# SM 18:1;O2/26:1

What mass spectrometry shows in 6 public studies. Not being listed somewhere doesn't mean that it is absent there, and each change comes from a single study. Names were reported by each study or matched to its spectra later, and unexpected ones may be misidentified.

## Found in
blood plasma (Homo sapiens) — 2 studies
blood (Homo sapiens) — 1 study
EO771 cells (Mus musculus) — 1 study
milk (Mus musculus) — 1 study
eye (Mus musculus) — 1 study
blubber (Tursiops truncatus) — 1 study